Title: Metabolites in rumen fluid of lactating Holstein dairy cows (LC-MS, positive ion mode)

Holstein cows fed a standardized concentrate and forage diet were sampled at peak, early mid- and later mid-lactation. Rumen fluid was collected by oral stomach tube before morning feeding. The rumen microbial community ferments plant feed, and its fluid holds feed residues together with microbial and host metabolites. Extracts were analysed by reversed-phase liquid chromatography–mass spectrometry in positive ion mode.

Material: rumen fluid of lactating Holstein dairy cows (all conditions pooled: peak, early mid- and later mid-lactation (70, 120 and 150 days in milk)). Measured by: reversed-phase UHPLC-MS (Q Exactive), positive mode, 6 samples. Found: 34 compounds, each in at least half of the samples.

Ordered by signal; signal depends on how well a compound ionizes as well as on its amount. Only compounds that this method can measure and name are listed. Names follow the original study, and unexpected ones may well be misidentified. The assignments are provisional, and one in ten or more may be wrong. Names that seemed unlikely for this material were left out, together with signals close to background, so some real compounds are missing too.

- Hypoxanthine
- Xanthine
- 5-Aminopentanoic acid
- Pantothenic acid
- Choline
- LPE 16:0
- Guanine
- Proline
- Uracil
- Deoxyadenosine
- Thymine
- LPE 18:1
- Guanosine
- LPC 16:0
- Urocanic acid
- Pyroglutamic acid
- PE 16:0_18:2
- Sphinganine
- Asp-Pro
- Histidine
- Arginine
- 1-Methyladenosine
- Dihydrouracil
- Lumichrome
- LPE 16:1
- LPE 18:0
- Cadaverine
- Indole-3-propionic acid
- Asp-Phe
- Daidzein
- Tryptophan
- Glycitein
- MG 16:0
- Genistein

The purine bases hypoxanthine and xanthine lead the list, with guanine, uracil and thymine further down. These fit breakdown of microbial nucleic acids during fermentation. The soy isoflavones daidzein, glycitein and genistein come from plant feed, and 5-aminopentanoic acid and cadaverine are known products of bacterial lysine metabolism.